# Lipid changes in wheat (Triticum aestivum) anthers between the start and end of anthesis

Anthers were sampled from wheat spikes at Zadoks stage 60, when flowering begins, and at stage 69, when anthesis is complete. Lipids were profiled by normal-phase LC-MS in positive ion mode. Anthers are the main infection site for the Fusarium fungi that cause head blight, and linoleate-containing phosphatidylcholines have been implicated in supporting fungal growth.

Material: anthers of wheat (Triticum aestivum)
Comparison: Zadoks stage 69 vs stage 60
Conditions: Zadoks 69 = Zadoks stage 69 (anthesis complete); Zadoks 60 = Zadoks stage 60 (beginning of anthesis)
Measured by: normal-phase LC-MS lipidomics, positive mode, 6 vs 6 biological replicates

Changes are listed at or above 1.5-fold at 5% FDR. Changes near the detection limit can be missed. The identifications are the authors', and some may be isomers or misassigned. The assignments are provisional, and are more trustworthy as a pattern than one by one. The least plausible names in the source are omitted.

Of 19 compounds compared, 3 were higher and 2 lower in “Zadoks 69” than in “Zadoks 60”.

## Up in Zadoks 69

| compound | fold change | q |
| --- | --- | --- |
| PC 18:2_18:2 | 3.2-fold | 2e-11 |
| PC 16:0_18:2 | 2.3-fold | 2e-11 |
| PC 18:1_18:2 | 1.8-fold | 3e-07 |

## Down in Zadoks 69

| name | fold change | q |
| --- | --- | --- |
| TG 16:0_18:2_18:3 | 2.1-fold | 3e-07 |
| PE 16:0_18:2 | 1.7-fold | 5e-07 |

Three phosphatidylcholines that carry linoleic acid (18:2) are higher at the end of anthesis, with PC 18:2_18:2 showing the largest increase. By contrast, a triacylglycerol with linoleic and linolenic chains and PE 16:0_18:2 decline.